**Small molecules in untreated bloodstream-form Trypanosoma brucei cells**

Bloodstream-form Trypanosoma brucei strain 427 was grown in HMI-9 medium with 10% fetal calf serum. The cells were quenched by rapid chilling and pelleted, and the pellet was extracted with cold chloroform/methanol/water. The extract was then profiled by hydrophilic-interaction LC-MS in positive and negative ion modes. These untreated cells are the starting point of a time course with the polyamine-synthesis inhibitor eflornithine.

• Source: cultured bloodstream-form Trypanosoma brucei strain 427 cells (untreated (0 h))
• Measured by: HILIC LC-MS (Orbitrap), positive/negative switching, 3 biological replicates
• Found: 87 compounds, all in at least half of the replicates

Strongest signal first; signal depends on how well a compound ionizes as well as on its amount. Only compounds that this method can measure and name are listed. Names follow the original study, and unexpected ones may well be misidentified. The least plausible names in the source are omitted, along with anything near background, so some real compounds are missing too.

• Leucine
• Hypoxanthine
• Isoleucine
• Valine
• Glucose
• Glycerophosphocholine
• Pyruvic acid
• Proline
• Alanine
• Phenylalanine
• Tyrosine
• SM 18:1;O2/16:0
• Threonine
• Arginine
• Methionine
• Glutamine
• Choline
• PC 18:1_18:1
• Glutamic acid
• Glycerol 3-phosphate
• PC 16:0_18:2
• PC 18:1_18:2
• Tryptophan
• 3-Methyl-2-oxovaleric acid
• Histidine
• Cysteine-mercaptoethanol disulfide
• PC 16:0_18:1
• Nicotinamide
• Serine
• Phosphate
• Glycerophosphoethanolamine
• 3-Methyl-2-oxobutanoic acid
• Phosphocholine
• Cystine
• Carnitine
• Glycine
• Ornithine
• Spermidine
• Asparagine
• Xanthine
• Glucose 6-phosphate
• LPC 18:2
• LPC 18:0
• Aspartic acid
• CAR 2:0
• Thymidine
• Pseudouridine
• LPC 16:0
• PE 16:0_18:2
• Pantothenic acid
• Adenine
• PE 18:0_18:2
• Pyridoxal
• LPC 18:1
• Ribose 5-phosphate
• Ribose
• AMP
• Putrescine
• Uracil
• PE 18:1_18:2
• 5'-Methylthioadenosine
• 2-Oxo-4-methylthiobutanoic acid
• UMP
• Uridine
• Cysteine
• PE 16:0_18:1
• LPC 20:4
• Glyceraldehyde 3-phosphate
• Riboflavin
• LPC 16:1
• N-Acetylornithine
• Glycerol
• Citric acid
• N-Acetylputrescine
• S-Adenosylmethionine
• Adenosine
• IMP
• Guanine
• Cytidine
• Sedoheptulose 7-phosphate
• GMP
• Citrulline
• CMP
• Guanosine
• Phosphoenolpyruvic acid
• 3-Phosphoglyceric acid
• Inosine

Branched-chain amino acids, hypoxanthine and glucose lead the list. HMI-9 is rich in all of these and is supplemented with hypoxanthine and thymidine, so some of this signal may come from medium carried over with the cell pellet. Polyamine-pathway metabolites such as ornithine, spermidine and putrescine are detected at much lower levels.